**Carboxylic acids and carbonyl metabolites in cultured mouse brown adipocytes**

Immortalized mouse brown preadipocytes were differentiated into mature adipocytes in culture and stimulated with norepinephrine. Norepinephrine is the sympathetic signal that switches on thermogenesis in brown fat, driving lipolysis and uncoupled respiration. Cell extracts collected before and after stimulation were derivatized with 3-nitrophenylhydrazine, which tags carboxyl and carbonyl groups. They were then analysed by reversed-phase liquid chromatography with trapped ion mobility mass spectrometry, with names assigned using retention time and collision cross section.

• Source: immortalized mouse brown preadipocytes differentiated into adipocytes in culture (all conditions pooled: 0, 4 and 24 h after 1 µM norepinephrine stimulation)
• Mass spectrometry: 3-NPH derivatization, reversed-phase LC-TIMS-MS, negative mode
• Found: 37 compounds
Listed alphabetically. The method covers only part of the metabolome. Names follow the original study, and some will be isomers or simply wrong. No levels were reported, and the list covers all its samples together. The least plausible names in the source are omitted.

• 2-Hydroxybutyric acid
• 2-Hydroxyglutaric acid
• 3-Hydroxy-3-methylglutaric acid
• 3-Hydroxybutyric acid
• 3-Hydroxyisobutyric acid
• 3-Methyl-2-oxobutanoic acid
• Acetic acid
• Aconitic acid
• alpha-Linolenic acid
• Arachidic acid
• Arachidonic acid
• Butyric acid
• Caproic acid
• Caprylic acid
• Cystine
• EPA
• FA 20:2
• FA 22:5
• FA 22:6
• Fumaric acid
• Glucose
• Glyceric acid
• Ketoleucine
• Lactic acid
• Linoleic acid
• Malic acid
• Malonic acid
• Methylmalonic acid
• N-Acetylalanine
• N-Acetylaspartic acid
• Orotic acid
• Oxaloacetic acid
• Palmitoleic acid
• Pantothenic acid
• Propionic acid
• Ribose
• Succinic acid

Because the derivatization targets carboxyl and carbonyl groups, the list is dominated by organic acids. These include TCA cycle intermediates (succinate, fumarate, malate, aconitate, oxaloacetate), the ketone body 3-hydroxybutyrate, and branched-chain amino acid breakdown products such as ketoleucine, 3-methyl-2-oxobutanoate and 3-hydroxyisobutyrate. Short-chain fatty acids and long-chain polyunsaturated fatty acids (arachidonic acid, EPA, FA 22:6) also appear. Time points before and after norepinephrine are combined here, so the list says nothing about changes with stimulation.